Escherichia coli BW25113 metabolites during growth on fumarate compared with glucose

Escherichia coli BW25113 was grown in M9 minimal medium with either fumarate or glucose as the sole carbon source and sampled in exponential phase. Fumarate is a citric acid cycle intermediate, so cells growing on it must make sugars by gluconeogenesis. Glucose, by contrast, is taken up by the phosphotransferase system, which consumes phosphoenolpyruvate. Cells grow more slowly on fumarate than on glucose.

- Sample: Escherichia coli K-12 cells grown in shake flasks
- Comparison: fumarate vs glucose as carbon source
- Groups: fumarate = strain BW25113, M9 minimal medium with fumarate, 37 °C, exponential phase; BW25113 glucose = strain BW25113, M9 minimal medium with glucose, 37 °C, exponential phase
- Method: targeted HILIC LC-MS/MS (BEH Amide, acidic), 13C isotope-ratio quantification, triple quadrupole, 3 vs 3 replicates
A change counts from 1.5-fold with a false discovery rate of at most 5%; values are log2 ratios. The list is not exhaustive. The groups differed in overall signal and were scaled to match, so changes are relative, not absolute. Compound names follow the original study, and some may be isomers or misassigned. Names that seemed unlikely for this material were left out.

Of 67 compounds compared, 17 were higher and 10 lower in “fumarate” than in “BW25113 glucose”.

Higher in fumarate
- N2-Succinylarginine; +3.5, 3/3 agree
- Phosphoenolpyruvic acid; +3.3, 3/3 agree
- Argininosuccinic acid; +2.7, 3/3 agree
- Succinyl-CoA; +2.4, 3/3 agree
- Coenzyme A; +2.4, 3/3 agree
- AICAR; +2.3, 3/3 agree
- GABA; +2.3, 3/3 agree
- cAMP; +1.9, 3/3 agree
- Citrulline; +1.5, 3/3 agree
- 2-Isopropylmalic acid; +1.3, 3/3 agree
- Isopropylmaleic acid; +1.3, 3/3 agree
- Nicotinic acid mononucleotide; +1.2, 3/3 agree
- NADPH; +1.1, 3/3 agree
- Cytidine; +0.8, 3/3 agree
- O-Succinylhomoserine; +0.7, 3/3 agree
- Propionyl-CoA; +0.6, 3/3 agree
- N-Acetylornithine; +0.6, 3/3 agree

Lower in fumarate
- 6-Phosphogluconic acid; -2.7, 3/3 agree
- 5-Carboxyamino-1-(5-phospho-D-ribosyl)imidazole; -1.6, 3/3 agree
- N-(2,3-Dihydroxybenzoyl)serine; -1.4, 3/3 agree
- Glutathione disulfide; -1.4, 3/3 agree
- IMP; -1.1, 3/3 agree
- Glucose; -1.1, 3/3 agree
- Acetylphosphate; -0.8, 3/3 agree
- 5-Methyltetrahydrofolic acid; -0.8, 3/3 agree
- Deoxyadenosine; -0.7, 3/3 agree
- N-Acetylmuramic acid; -0.7, 3/3 agree

Phosphoenolpyruvate is higher on fumarate, in line with gluconeogenic flux and no phosphotransferase drain, while 6-phosphogluconate is lower, consistent with less glucose entering the oxidative pentose phosphate pathway. Argininosuccinate and citrulline from arginine biosynthesis, and N2-succinylarginine from arginine catabolism, are also raised. Several of these compounds, including N2-succinylarginine, coenzyme A, GABA, cAMP and 6-phosphogluconate, shift the same way in other carbon sources compared with this glucose reference, so part of the difference may reflect the reference cultures rather than fumarate specifically.